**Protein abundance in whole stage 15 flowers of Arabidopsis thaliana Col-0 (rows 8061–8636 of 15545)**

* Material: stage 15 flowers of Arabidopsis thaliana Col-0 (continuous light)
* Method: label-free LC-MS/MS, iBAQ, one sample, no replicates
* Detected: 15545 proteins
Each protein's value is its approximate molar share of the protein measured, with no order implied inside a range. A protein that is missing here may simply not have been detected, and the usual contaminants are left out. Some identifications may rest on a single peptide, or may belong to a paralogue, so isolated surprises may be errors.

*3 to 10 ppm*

| gene name | protein |
| --- | --- |
| 3AT1 | Coumaroyl-CoA:anthocyanidin 3-O-glucoside-6''-O-coumaroyltransferase 1 |
| 4CL4 | 4-coumarate--CoA ligase 4 |
| A3G2XYLT | Anthocyanidin 3-O-glucoside 2'''-O-xylosyltransferase |
| AAP2 | Amino acid permease 2 |
| ABCB6 | ABC transporter B family member 6 |
| ABCE1 | ABC transporter E family member 1 |
| ABCG22 | ABC transporter G family member 22 |
| ABCI10 | ABC transporter I family member 10 |
| ACBP3 | Acyl-CoA-binding domain-containing protein 3 |
| ACBP5 | Acyl-CoA-binding domain-containing protein 5 |
| ACS12 | Probable aminotransferase ACS12 |
| ADA2B | Transcriptional adapter ADA2b |
| ADT1 | Arogenate dehydratase/prephenate dehydratase 1, chloroplastic |
| ADT3 | Arogenate dehydratase 3, chloroplastic |
| AED1 | Aspartyl protease AED1 |
| AGL1 | Agamous-like MADS-box protein AGL1 |
| AHK3 | Histidine kinase 3 |
| AHL1 | AT-hook motif nuclear-localized protein 1 |
| AHL15 | AT-hook motif nuclear-localized protein 15 |
| AIG2A | Protein AIG2 A |
| ALIS1 | ALA-interacting subunit 1 |
| ALIS2 | Putative ALA-interacting subunit 2 |
| AMC3 | Metacaspase-3 |
| AMP1 | Probable glutamate carboxypeptidase AMP1 |
| ANN5 | Annexin D5 |
| ANX1 | Receptor-like protein kinase ANXUR1 |
| APT5 | Adenine phosphoribosyltransferase 5 |
| APUM23 | Pumilio homolog 23 |
| APX5 | L-ascorbate peroxidase 5, peroxisomal |
| ARAC2 | Rac-like GTP-binding protein ARAC2 |
| ARAD2 | Probable arabinosyltransferase ARAD2 |
| ARO1 |  |
| ARPC1A | Actin-related protein 2/3 complex subunit 1A |
| At1g01725 | Uncharacterized protein |
| At1g01930 | Uncharacterized protein At1g01930 |
| At1g02160 | CHCH domain-containing protein |
| AT1G03830 |  |
| At1g04140 | Transducin family protein / WD-40 repeat family protein |
| At1g04555 | Transmembrane protein |
| At1g06050 | Protein ENHANCED DISEASE RESISTANCE 2 C-terminal domain-containing protein |
| At1g07020 | Uncharacterized protein At1g07020 |
| At1g07650 | Probable LRR receptor-like serine/threonine-protein kinase At1g07650 |
| At1g07840 | AT1G07840 protein |
| At1g09900 | Pentatricopeptide repeat-containing protein At1g09900 |
| At1g10865 | Cytochrome C oxidase assembly factor |
| At1g11330 | G-type lectin S-receptor-like serine/threonine-protein kinase At1g11330 |
| At1g12760 | E3 ubiquitin-protein ligase At1g12760 |
| At1g12930 | Exportin-1/Importin-beta-like domain-containing protein |
| At1g13160 | Protein SDA1 |
| At1g13360 | Uncharacterized protein |
| At1g13830 | Carbohydrate-binding X8 domain superfamily protein |
| At1g14310 | F14L17.7 protein |
| At1g16000 | GAG1At protein |
| At1g17520 | Telomere repeat-binding factor 4 |
| At1g20132 | GDSL-like Lipase/Acylhydrolase superfamily protein |
| At1g20670 | Uncharacterized protein At1g20670 |
| At1g20680 | Transport/golgi organization-like protein (DUF833) |
| At1g22660 | Polynucleotide adenylyltransferase family protein |
| At1g22930 | T-complex protein 11 |
| At1g23690 | DUF220 domain-containing protein |
| At1g23950 | UPF0725 protein At1g23950 |
| At1g26761 | Arabinanase/levansucrase/invertase |
| At1g27100 | (thale cress) hypothetical protein |
| At1g28510 | (thale cress) hypothetical protein |
| AT1G28760 |  |
| At1g31410 | Uncharacterized protein At1g31410 |
| AT1G31870 |  |
| At1g33610 | Uncharacterized protein |
| AT1G34770 |  |
| At1g44130 | Aspartic proteinase Asp1 |
| At1g52330 | Expressed protein |
| At1g53040 | tRNA (Met) cytidine acetyltransferase, putative (DUF616) |
| At1g53120 | RNA-binding S4 domain-containing protein |
| At1g53440 | Probable LRR receptor-like serine/threonine-protein kinase At1g53440 |
| At1g55830 | (thale cress) hypothetical protein |
| At1g56080 | (thale cress) hypothetical protein |
| At1g56415 | Thionin-like protein |
| At1g60060 | (thale cress) hypothetical protein |
| At1g60690 | Probable aldo-keto reductase 3 |
| At1g61100 | Disease resistance protein (TIR class) |
| At1g61240 | Lysine ketoglutarate reductase trans-splicing-like protein (DUF707) |
| At1g61760 | Late embryogenesis abundant (LEA) hydroxyproline-rich glycoprotein family |
| At1g64185 | (thale cress) hypothetical protein |
| At1g64300 | At1g64300/F15H21_13 |
| At1g66235 | No-apical-meristem-associated carboxy-terminal domain protein |
| At1g67250 | (thale cress) hypothetical protein |
| At1g69210 | (thale cress) hypothetical protein |
| At1g71900 | Probable magnesium transporter NIPA4 |
| AT1G72040 |  |
| At1g72420 | NADH:ubiquinone oxidoreductase intermediate-associated protein 30 |
| At1g72910 | Disease resistance protein, putative |
| At1g73090 | Uncharacterized protein At1g73090 |
| At1g73390 | At1g73390 |
| At1g73920 | Partial AB-hydrolase lipase domain-containing protein |
| At1g75670 | DNA-directed RNA polymerase subunit |
| At1g76050 | RNA pseudouridine synthase 2, chloroplastic |
| At1g79270 | YTH domain-containing family protein |
| At1g80180 | MAPK kinase substrate protein At1g80180 |
| At1g80700 | F23A5.5 |
| At2g01080 | Expressed protein |
| At2g01610 | Pectinesterase inhibitor domain-containing protein |
| At2g01755 | DUF7734 domain-containing protein |
| At2g04037 | ECA1 gametogenesis family protein (DUF784) |
| At2g11000 | Uncharacterized protein At2g11000 |
| At2g12475 | Defensin-like protein 112 |
| At2g13290 | (thale cress) hypothetical protein |
| At2g14110 | Haloacid dehalogenase-like hydrolase (HAD) superfamily protein |
| At2g16405 | At2g16405 |
| At2g20010 | Gls protein (DUF810) |
| At2g22120 | RING-CH-type domain-containing protein |
| At2g22941 | Putative defensin-like protein 191 |
| At2g24205 | ECA1 gametogenesis related family protein |
| At2g24395 | Uncharacterized protein |
| At2g24690 | B3 domain-containing protein REM-like 1 |
| At2g24860 | At2g24860/F27C12.22 |
| At2g25760 | non-specific serine/threonine protein kinase |
| At2g26110 | Uncharacterized protein At2g26110 |
| At2g27285 | Nuclear speckle splicing regulatory protein 1 N-terminal domain-containing protein |
| At2g27385 | At2g27385 |
| At2g28540 | RNA binding (RRM/RBD/RNP motifs) family protein |
| At2g31240 | Putative kinesin light chain |
| At2g31800 | Protein kinase domain-containing protein |
| At2g32030 | Acyl-CoA N-acyltransferases (NAT) superfamily protein |
| At2g32500 | At2g32500 |
| At2g32640 | Uncharacterized protein At2g32640 |
| At2g32910 | Uncharacterized protein At2g32910 |
| At2g34357 | ARM repeat superfamily protein |
| At2g35250 | NEP-interacting protein, putative (DUF239) |
| At2g37540 | NAD(P)-binding Rossmann-fold superfamily protein |
| At2g38680 | 5'-nucleotidase |
| At2g38870 | Protease inhibitor |
| At2g39190 | ABC1 atypical kinase-like domain-containing protein |
| At2g40070 | AT2G40070 protein |
| At2g40815 | Calcium-dependent lipid-binding (CaLB domain) family protein |
| At2g40860/At2g40870 | Protein kinase and PP2C-like domain-containing protein |
| At2g41020 | Polyglutamine-binding protein 1 |
| At2g41945 | (thale cress) hypothetical protein |
| At2g42320 | Uncharacterized protein At2g42320 |
| At2g42885 | Defensin-like protein 54 |
| At2g43240 | CMP-sialic acid transporter 2 |
| At2g43540 | At2g43540 |
| At2g44510 | Protein BCCIP homolog |
| At2g44830 | non-specific serine/threonine protein kinase |
| At2g45520 | Coiled-coil protein |
| At2g45630 | Putative glycerate dehydrogenase |
| At2g46150 | Late embryogenesis abundant protein LEA-2 subgroup domain-containing protein |
| At2g46320 | Mitochondrial substrate carrier family protein |
| At2g46630 | Putative extensin |
| At3g01328 | ECA1-like gametogenesis related family protein |
| AT3G01750 |  |
| At3g02930 | WEB family protein At3g02930, chloroplastic |
| At3g03140 | Uncharacterized protein At3g03140 |
| At3g04540 | Defensin-like protein 44 |
| At3g09470 | UNC93-like protein 3 |
| At3g09480 | Histone H2B.5 |
| At3g09860 | Uncharacterized protein |
| At3g11880 | AT3g11880/F26K24_17 |
| At3g12030 | Calcium load-activated calcium channel |
| At3g12180 | Protein cornichon homolog 1 |
| At3g12590 | Uncharacterized protein |
| AT3G14900 |  |
| At3g15080 | RNA exonuclease 4 |
| At3g15770 | Gag1-like clamp domain-containing protein |
| At3g16175 | Acyl-coenzyme A thioesterase 13 |
| At3g16560 | Probable protein phosphatase 2C 40 |
| AT3G17750 |  |
| At3g18390 | EMB1865 |
| At3g19800 | Large ribosomal RNA subunit accumulation protein YCED homolog 2, chloroplastic |
| At3g20230 | Ribosomal L18p/L5e family protein |
| At3g22530 | SHSP domain-containing protein |
| At3g22650 | Putative F-box protein At3g22650 |
| At3g22750 | non-specific serine/threonine protein kinase |
| At3g23020 | Pentatricopeptide repeat-containing protein At3g23020 |
| At3g24190 | AT3g24190/MUJ8_17 |
| At3g27390 | Uncharacterized membrane protein At3g27390 |
| At3g27470 | Lysine ketoglutarate reductase trans-splicing protein (DUF707) |
| At3g28050 | WAT1-related protein At3g28050 |
| At3g29130 | KxDL motif protein |
| AT3G30387 |  |
| At3g36659 | Plant invertase/pectin methylesterase inhibitor superfamily protein |
| At3g45830 | DEUBAD domain-containing protein |
| At3g46450 | SEC14 cytosolic factor family protein / phosphoglyceride transfer family protein |
| AT3G48050 |  |
| At3g49140 | Uncharacterized protein At3g49140 |
| At3g49310 | Uncharacterized protein At3g49310 |
| At3g51120 | Zinc finger CCCH domain-containing protein 44 |
| At3g51270 | Serine/threonine-protein kinase RIO2 |
| AT3G52620 |  |
| At3g53950 | Aldehyde oxidase GLOX |
| At3g54350 | (thale cress) hypothetical protein |
| At3g54970 | D-aminoacid aminotransferase-like PLP-dependent enzymes superfamily protein |
| At3g55350 | Protein ALP1-like |
| At3g56510 | RRM domain-containing protein |
| At3g58630 | Sequence-specific DNA binding transcription factor |
| At3g59800 | Uncharacterized protein At3g59800 |
| At3g61370 | Uncharacterized protein |
| At3g61690 | Uncharacterized protein |
| AT3G62200 |  |
| At3g62970 | Zinc finger (C3HC4-type RING finger) family protein |
| AT4G00420 |  |
| AT4G00800 |  |
| At4g01990 | Pentatricopeptide repeat-containing protein At4g01990, mitochondrial |
| At4g03620 | Myosin heavy chain-like protein |
| At4g04670 | tRNA wybutosine-synthesizing protein 2/3/4 |
| At4g07950 | DNA-directed RNA polymerase subunit |
| At4g09150 | T-complex protein 11 |
| At4g09630 | Transmembrane protein (DUF616) |
| At4g10430 | TMPIT-like protein |
| At4g11160 | Translation initiation factor IF-2, mitochondrial |
| At4g11800 | Uncharacterized protein AT4g11800 |
| At4g11810 | SPX domain-containing membrane protein At4g11810 |
| AT4G11990 |  |
| At4g13270 | Uncharacterized protein AT4g13270 |
| At4g14342 | Uncharacterized protein At4g14342 |
| AT4G15450 |  |
| At4g15955 | Alpha/beta-Hydrolases superfamily protein |
| At4g16146 | cAMP-regulated phosphoprotein 19-related protein |
| At4g16442 | CASP-like protein 2B1 |
| At4g17550 | Putative glycerol-3-phosphate transporter 4 |
| At4g18230 | UDP-N-acetylglucosamine transferase subunit ALG14 |
| At4g20040 | AT4g20040/F18F4_140 |
| At4g20800 | Berberine bridge enzyme-like 17 |
| At4g23470 | PLAC8 family protein |
| At4g23530 | ROH1, putative (DUF793) |
| At4g24090 | Uncharacterized protein AT4g24090 |
| At4g24175 | Uncharacterized protein |
| At4g24430 | Rhamnogalacturonate lyase family protein |
| At4g24810 | Uncharacterized protein At4g24810 |
| At4g25660 | At4g25660 |
| At4g27595 | WEB family protein At4g27595, chloroplastic |
| At4g27680 | 26S proteasome regulatory particle chain RPT6-like protein |
| At4g27980 | Trichohyalin-like protein (DUF3444) |
| At4g28200 | Uncharacterized protein At4g28200 |
| At4g28740 | LOW PSII ACCUMULATION-like protein |
| At4g30060 | (thale cress) hypothetical protein |
| At4g30100 | P-loop containing nucleoside triphosphate hydrolases superfamily protein |
| At4g32560 | Paramyosin-like protein |
| At4g32750 | (thale cress) hypothetical protein |
| At4g33080 | non-specific serine/threonine protein kinase |
| At4g33100 | Uncharacterized protein At4g33100 |
| At4g33140 | AT4g33140/F4I10_70 |
| At4g35750 | AT4G35750 protein |
| AT4G36790 |  |
| At4g36840 | Uncharacterized protein At4g36840 |
| At4g38020 | At4g38020 |
| At4g38260 | (thale cress) hypothetical protein |
| At4g39670 | ACD11 homolog protein |
| At4g40050 | Signal transducer, putative (DUF3550/UPF0682) |
| At5g04070 | At5g04070 |
| At5g04550 | (thale cress) hypothetical protein |
| At5g05400 | Putative disease resistance protein At5g05400 |
| AT5G07980 |  |
| At5g08440 | Transmembrane protein |
| At5g11760 | (thale cress) hypothetical protein |
| AT5G11850 |  |
| At5g12270 | 1-AMINOCYCLOPROPANE-1-CARBOXYLATE OXIDASE-like protein |
| At5g12980 | Uncharacterized protein At5g12980 |
| AT5G13240 |  |
| At5g13310 | (thale cress) hypothetical protein |
| At5g13720 | Uncharacterized protein At5g13720 |
| At5g14140 | (thale cress) hypothetical protein |
| AT5G15802 |  |
| At5g15880 | At5g15880 |
| AT5G17270 |  |
| At5g17570 | TatD related DNase |
| At5g17840 | (thale cress) hypothetical protein |
| At5g18940 | At5g18940 |
| At5g25475 | B3 domain-containing protein At5g25475 |
| At5g25520 | SPOC domain / Transcription elongation factor S-II protein |
| At5g26610 | At5g26610 |
| At5g27330 | (thale cress) hypothetical protein |
| At5g27970 | ARM repeat superfamily protein |
| At5g35735 | Cytochrome b561 and DOMON domain-containing protein At5g35735 |
| At5g37540 | Peptidase A1 domain-containing protein |
| At5g38220 | Serine aminopeptidase S33 domain-containing protein |
| At5g40640 | Transmembrane protein |
| At5g40670 | Cystinosin homolog |
| At5g40710 | C2H2-type domain-containing protein |
| At5g40830 | S-adenosyl-L-methionine-dependent methyltransferases superfamily protein |
| At5g42700 | B3 domain-containing protein At5g42700 |
| At5g43720 | rRNA-processing protein EFG1 |
| At5g45510 | Probable disease resistance protein At5g45510 |
| AT5G46190 |  |
| At5g47790 | Protein phosphatase 1 regulatory inhibitor subunit PPP1R8 homolog |
| At5g48350 | exoribonuclease II |
| At5g49220 | (thale cress) hypothetical protein |
| At5g49580 | J domain-containing protein |
| AT5G51150 |  |
| At5g52780 | Uncharacterized protein PAM68-like |
| At5g52950 | LIM domain protein |
| At5g55180 | glucan endo-1,3-beta-D-glucosidase |
| At5g57230 | Thioredoxin superfamily protein |
| AT5G58210 |  |
| At5g58510 | Rab3 GTPase-activating protein catalytic subunit |
| AT5G64710 |  |
| At5g65290 | LMBR1-like membrane protein |
| At5g65960 | Uncharacterized protein |
| ATAB2 | Protein TAB2 homolog, chloroplastic |
| ATG18F | Autophagy-related protein 18f |
| ATG18H | Autophagy-related protein 18h |
| ATG8F | Autophagy-related protein 8f |
| ATG8H | Autophagy-related protein 8h |
| ATJ10 | Chaperone protein dnaJ 10 |
| ATR3 | NADPH-dependent diflavin oxidoreductase 1 |
| AUG6 | AUGMIN subunit 6 |
| B3GALT4 | Probable beta-1,3-galactosyltransferase 4 |
| BAS | Beta-amyrin synthase |
| BASS6 | Probable sodium/metabolite cotransporter BASS6, chloroplastic |
| BBD2 | Bifunctional nuclease 2 |
| BBX19 | B-box zinc finger protein 19 |
| BETA-OHASE 1 | Beta-carotene 3-hydroxylase 1, chloroplastic |
| BGAL17 | Beta-galactosidase 17 |
| BHLH7 | Transcription factor bHLH7 |
| BON3 | Protein BONZAI 3 |
| BOR1 | Boron transporter 1 |
| BRIZ1 | BRAP2 RING ZnF UBP domain-containing protein 1 |
| BSK6 | Serine/threonine-protein kinase BSK6 |
| BSMT1 | Salicylate/benzoate carboxyl methyltransferase |
| BTAF1 | TATA-binding protein-associated factor BTAF1 |
| BZR2 | Protein BRASSINAZOLE-RESISTANT 2 |
| CAMTA4 | Calmodulin-binding transcription activator 4 |
| CAN2 | Staphylococcal-like nuclease CAN2 |
| CAR1 | Protein C2-DOMAIN ABA-RELATED 1 |
| CAR4 | Protein C2-DOMAIN ABA-RELATED 4 |
| CBSCBSPB2 | CBS domain-containing protein CBSCBSPB2 |
| CBSX6 | CBS domain-containing protein CBSX6 |
| CCB3 | Protein COFACTOR ASSEMBLY OF COMPLEX C SUBUNIT B CCB3, chloroplastic |
| CDC48B | Cell division control protein 48 homolog B |
| CDC48C | Cell division control protein 48 homolog C |
| CEP3 | KDEL-tailed cysteine endopeptidase CEP3 |
| CG1 | Zinc finger CCCH domain-containing protein 16 |
| CGF1 | Chloroplast protein FOR GROWTH AND FERTILITY 1 |
| CHR24 | Protein CHROMATIN REMODELING 24 |
| CHR5 | Protein CHROMATIN REMODELING 5 |
| CKL8 | Casein kinase 1-like protein 8 |
| CLPB4 | Chaperone protein ClpB4, mitochondrial |
| CLPX2 | CLP protease regulatory subunit CLPX2, mitochondrial |
| CML2 | Calmodulin-like protein 2 |
| COL10 | Zinc finger protein CONSTANS-LIKE 10 |
| CRK1 | CDPK-related kinase 1 |
| CRK3 | Cysteine-rich receptor-like protein kinase 3 |
| CRRSP24 | Putative cysteine-rich repeat secretory protein 24 |
| CRY2 | Cryptochrome-2 |
| CSTF50 | Cleavage stimulation factor subunit 50 |
| CUL2 | Cullin-2 |
| CXE11 | Probable carboxylesterase 11 |
| CXE16 | Probable carboxylesterase 16 |
| CYP89A2 | Cytochrome P450 89A2 |
| CYP96A1 |  |
| CYSTM9 | Protein CYSTEINE-RICH TRANSMEMBRANE MODULE 9 |
| D6PK | Serine/threonine-protein kinase D6PK |
| D6PKL2 | Serine/threonine-protein kinase D6PKL2 |
| DDM1 | ATP-dependent DNA helicase DDM1 |
| DGK1 | Diacylglycerol kinase 1 |
| DI19-1 | Protein DEHYDRATION-INDUCED 19 |
| DSPTP1B | Dual specificity protein phosphatase 1B |
| DTX39 | Protein DETOXIFICATION 39 |
| DUF3 | DUF724 domain-containing protein 3 |
| DWA2 | WD repeat-containing protein DWA2 |
| EDA2 | Probable serine protease EDA2 |
| EFR | LRR receptor-like serine/threonine-protein kinase EFR |
| ENODL8 | Early nodulin-like protein 8 |
| ESV1 | Protein EARLY STARVATION 1, chloroplastic |
| ETL1 | Protein CHROMATIN REMODELING 19 |
| EX2 | Protein EXECUTER 2, chloroplastic |
| EXL1 | Protein EXORDIUM-like 1 |
| EZA1 | Histone-lysine N-methyltransferase EZA1 |
| FAH1 | Dihydroceramide fatty acyl 2-hydroxylase FAH1 |
| FAMT | Farnesoic acid carboxyl-O-methyltransferase |
| FH20 | Formin-like protein 20 |
| FIM1 | Fimbrin-1 |
| FLXL1 | Protein FLX-like 1 |
| FLZ5 | FCS-Like Zinc finger 5 |
| GA2 | Ent-kaur-16-ene synthase, chloroplastic |
| GALT5 | Hydroxyproline O-galactosyltransferase GALT5 |
| GASA11 | Gibberellin-regulated protein 11 |
| GC2 | Golgin candidate 2 |
| GC4 | Golgin candidate 4 |
| GDPD2 | Glycerophosphodiester phosphodiesterase GDPD2 |
| GEK1 | D-aminoacyl-tRNA deacylase |
| GET3C | ATPase GET3C |
| GIF1 | GRF1-interacting factor 1 |
| GIL1 | Protein GRAVITROPIC IN THE LIGHT 1 |
| GMD1 | GDP-mannose 4,6 dehydratase 1 |
| gpmA2 | 2,3-bisphosphoglycerate-dependent phosphoglycerate mutase 2 |
| GRDP1 | Glycine-rich domain-containing protein 1 |
| GT19 | Probable xyloglucan galactosyltransferase GT19 |
| GTE3 | Transcription factor GTE3, chloroplastic |
| GULLO1 | Probable L-gulonolactone oxidase 1 |
| HCS1 | Biotin--protein ligase 1, chloroplastic |
| HDG2 | Homeobox-leucine zipper protein HDG2 |
| HIRA | Protein HIRA |
| HMGB15 | High mobility group B protein 15 |
| HOP3 | Hsp70-Hsp90 organizing protein 3 |
| HPT1 | Homogentisate phytyltransferase 1, chloroplastic |
| HY5 | Transcription factor HY5 |
| INO80 | Chromatin-remodeling ATPase INO80 |
| INT1 | Inositol transporter 1 |
| INVD | Probable alkaline/neutral invertase D |
| IRX9H | Probable beta-1,4-xylosyltransferase IRX9H |
| JMJ26 | Lysine-specific demethylase JMJ26 |
| JMJ27 | Lysine-specific demethylase JMJ27 |
| JOX1 | Jasmonate-induced oxygenase 1 |
| JOX3 | Jasmonate-induced oxygenase 3 |
| KAO2 | Ent-kaurenoic acid oxidase 2 |
| KIN12E | Kinesin-like protein KIN-12E |
| KIN14G | Kinesin-like protein KIN-14G |
| KIN17 | KIN17-like protein |
| KIN5C | Kinesin-like protein KIN-5C |
| KNAT3 | Homeobox protein knotted-1-like 3 |
| LA2 | La protein 2 |
| LBO1 | Protein LATERAL BRANCHING OXIDOREDUCTASE 1 |
| LCR45 | Defensin-like protein 75 |
| LCV1 | Protein LIKE COV 1 |
| LDOX | Leucoanthocyanidin dioxygenase |
| LECRK55 | L-type lectin-domain containing receptor kinase V.5 |
| MAN2 | Mannan endo-1,4-beta-mannosidase 2 |
| MAX2 | F-box protein MAX2 |
| MBD9 | Methyl-CpG-binding domain-containing protein 9 |
| MCU1 | Calcium uniporter protein 1, mitochondrial |
| MDN1 | Midasin |
| MED13 | Mediator of RNA polymerase II transcription subunit 13 |
| MED7A | Mediator of RNA polymerase II transcription subunit 7a |
| MICU | Calcium uptake protein, mitochondrial |
| MIEL1 | E3 ubiquitin-protein ligase MIEL1 |
| MIOX2 | Inositol oxygenase 2 |
| ML2 | Protein MEI2-like 2 |
| ML4 | Protein MEI2-like 4 |
| MMS21 | E3 SUMO-protein ligase MMS21 |
| MO2 | Monooxygenase 2 |
| MORF3 | Multiple organellar RNA editing factor 3, mitochondrial |
| MPK12 | Mitogen-activated protein kinase 12 |
| MPK15 | Mitogen-activated protein kinase 15 |
| MYOB1 | Myosin-binding protein 1 |
| NAC59 | NAC domain-containing protein 59 |
| NAKR2 | Protein SODIUM POTASSIUM ROOT DEFECTIVE 2 |
| NAS3 | Nicotianamine synthase 3 |
| ndhN | NAD(P)H-quinone oxidoreductase subunit N, chloroplastic |
| NDX1 | Protein NEOXANTHIN-DEFICIENT 1 |
| NFXL1 | NF-X1-type zinc finger protein NFXL1 |
| NIA2 | Nitrate reductase [NADH] 2 |
| NIP1-1 | Aquaporin NIP1-1 |
| NMAT2 | Nuclear intron maturase 2, mitochondrial |
| NPF3.1 | Protein NRT1/ PTR FAMILY 3.1 |
| NPF5.1 | Protein NRT1/ PTR FAMILY 5.1 |
| NPF5.16 | Protein NRT1/ PTR FAMILY 5.16 |
| NPGR2 | Protein NPGR2 |
| NPSN12 | Novel plant SNARE 12 |
| NRT3.1 | High-affinity nitrate transporter 3.1 |
| NTAQ1 | Protein N-terminal glutamine amidohydrolase |
| NTMC2T6.1 | C2 domain-containing protein At1g53590 |
| NUDT11 | Nudix hydrolase 11 |
| NUP93B | Nuclear pore complex protein NUP93B |
| OSCA4.1 | Hyperosmolality-gated Ca2+ permeable channel 4.1 |
| P4H12 | Probable prolyl 4-hydroxylase 12 |
| PAC | Protein PALE CRESS, chloroplastic |
| PAP20 | Probable purple acid phosphatase 20 |
| PARN | Poly(A)-specific ribonuclease PARN |
| PARP2 | Poly [ADP-ribose] polymerase 2 |
| PAT10 | Protein S-acyltransferase 10 |
| PBL36 | Serine/threonine-protein kinase PBL36 |
| PBS1 | Serine/threonine-protein kinase PBS1 |
| PCMP-E1 | Pentatricopeptide repeat-containing protein At5g59600 |
| PEP4 | Elicitor peptide 4 |
| PER51 | Peroxidase 51 |
| PERK13 | Proline-rich receptor-like protein kinase PERK13 |
| PETJ | Cytochrome c6, chloroplastic |
| PEX10 | Peroxisome biogenesis factor 10 |
| PEX19-1 | Peroxisome biogenesis protein 19-1 |
| PHL | Protein PHYTOCHROME-DEPENDENT LATE-FLOWERING |
| PIMT2 | Protein-L-isoaspartate O-methyltransferase 2 |
| PIP5K8 | Phosphatidylinositol 4-phosphate 5-kinase 8 |
| PLC4 | Phosphoinositide phospholipase C 4 |
| PLR1 | Pyridoxal reductase, chloroplastic |
| PME59 | Probable pectinesterase/pectinesterase inhibitor 59 |
| PMR5 | Protein PMR5 |
| PNSL2 | Photosynthetic NDH subunit of lumenal location 2, chloroplastic |
| POLD3 |  |
| POT4 | Potassium transporter 4 |
| PP2A10 | Protein PHLOEM PROTEIN 2-LIKE A10 |
| PP2CA | Protein phosphatase 2C 37 |
| PPAN | Peter Pan-like protein |
| PPC6-6 | Probable protein phosphatase 2C 1 |
| PPH | Pheophytinase, chloroplastic |
| PPR4 | Pentatricopeptide repeat-containing protein At5g04810, chloroplastic |
| PPRD2 | Polyprenal reductase 2 |
| PRA1A2 | PRA1 family protein A2 |
| PRFB2 | Peptide chain release factor PrfB2, chloroplastic |
| PRMT16 | Protein arginine N-methyltransferase 1.6 |
| PRORP3 | Proteinaceous RNase P 3 |
| PROT1 | Proline transporter 1 |
| PSI1 | Protein PSK SIMULATOR 1 |
| PTI13 | PTI1-like tyrosine-protein kinase 3 |
| PUB33 | U-box domain-containing protein 33 |
| PUB41 | U-box domain-containing protein 41 |
| PUB62 | U-box domain-containing protein 62 |
| PUP14 | Purine permease 14 |
| PYL8 | Abscisic acid receptor PYL8 |
| RABA4B | Ras-related protein RABA4b |
| RAD50 | DNA repair protein RAD50 |
| RBL4 | RHOMBOID-like protein 4 |
| RBP1 | RNA-binding protein 1 |
| RER1 | Protein RETICULATA-RELATED 1, chloroplastic |
| RER6 | Protein RETICULATA-RELATED 6, chloroplastic |
| RFS4 | Probable galactinol--sucrose galactosyltransferase 4 |
| RH36 | DEAD-box ATP-dependent RNA helicase 36 |
| RH44 | Putative DEAD-box ATP-dependent RNA helicase 44 |
| RH47 | DEAD-box ATP-dependent RNA helicase 47, mitochondrial |
| RIBA3 | Monofunctional riboflavin biosynthesis protein RIBA 3, chloroplastic |
| RID1 | Pre-mRNA-splicing factor ATP-dependent RNA helicase DEAH10 |
| RID3 | Protein ROOT INITIATION DEFECTIVE 3 |
| RL4 | Protein RADIALIS-like 4 |
| RPI4 | Probable ribose-5-phosphate isomerase 4, chloroplastic |
| RPS19B | Small ribosomal subunit protein eS19y |
| RPSaB | Small ribosomal subunit protein uS2y |
| RST1 | Protein RST1 |
| RUS6 | Protein root UVB sensitive 6 |
| SAC3A | SAC3 family protein A |
| SAC4 | Phosphoinositide phosphatase SAC4 |
| SAP9 | Zinc finger A20 and AN1 domain-containing stress-associated protein 9 |
| SAT2 | Serine acetyltransferase 2 |
| SCAR2 | Protein SCAR2 |
| SCPL21 | Serine carboxypeptidase-like 21 |
| SERGT1 | Peptidyl serine alpha-galactosyltransferase |
| SFC1 | Mitochondrial succinate-fumarate transporter 1 |
| SFH3 | Phosphatidylinositol/phosphatidylcholine transfer protein SFH3 |
| SHM6 | Serine hydroxymethyltransferase 6 |
| SKI2 | DExH-box ATP-dependent RNA helicase DExH11 |
| SKIP22 | F-box protein SKIP22 |
| SMO2-2 | Methylsterol monooxygenase 2-2 |
| SOG1 | SUPPRESSOR OF GAMMA RESPONSE 1 |
| SPH3 | S-protein homolog 3 |
| SPH7 | S-protein homolog 7 |
| SPL2 | E3 ubiquitin-protein ligase SPL2 |
| SPP3A | Probable sucrose-phosphatase 3a |
| STL1 | Probable glycosyltransferase STELLO1 |
| STR7 | Rhodanese-like domain-containing protein 7 |
| SUC5 | Sucrose transport protein SUC5 |
| SYP125 | Syntaxin-125 |
| TAF12 | Transcription initiation factor TFIID subunit 12 |
| TBL2 | Protein trichome birefringence-like 2 |
| TBL45 | Protein trichome birefringence-like 45 |
| TBP2 | TATA-box-binding protein 2 |
| TBR | Protein trichome birefringence |
| TCHQD | Glutathione S-transferase TCHQD |
| TENA_E | Bifunctional TENA-E protein |
| THO1 | THO complex subunit 1 |
| TMN5 | Transmembrane 9 superfamily member 5 |
| TOC90 | Translocase of chloroplast 90, chloroplastic |
| TOM40-2 | Probable mitochondrial import receptor subunit TOM40-2 |
| TOP2 | DNA topoisomerase 2 |
| TOPP6 | Serine/threonine-protein phosphatase PP1 isozyme 6 |
| TPS14 | S-(+)-linalool synthase, chloroplastic |
| TPST | Protein-tyrosine sulfotransferase |
| TT9 | Protein TRANSPARENT TESTA 9 |
| TTN9 |  |
| UBC34 | Ubiquitin-conjugating enzyme E2 34 |
| UCC3 | Uclacyanin-3 |
| UPL4 | E3 ubiquitin-protein ligase UPL4 |
| URO |  |
| VAR3 | Zinc finger protein VAR3, chloroplastic |
| VIL1 | VIN3-like protein 1 |
| VIL2 | VIN3-like protein 2 |
| VP22-1 | Vacuolar protein sorting-associated protein 22 homolog 1 |
| WAP | WPP domain-associated protein |
| WDS | WD repeat-containing protein WDS homolog |
| WNK1 | Serine/threonine-protein kinase WNK1 |
| WRKY4 | Probable WRKY transcription factor 4 |
| XI-C | Myosin-9 |
| XI-I | Myosin-15 |
| XPD | General transcription and DNA repair factor IIH helicase subunit XPD |
| XRN2 | 5'-3' exoribonuclease 2 |
| XTH22 | Xyloglucan endotransglucosylase/hydrolase protein 22 |
| XYN1 | Endo-1,4-beta-xylanase 1 |
| YLMG1-1 | YlmG homolog protein 1-1, chloroplastic |
| ZHD1 | Zinc-finger homeodomain protein 1 |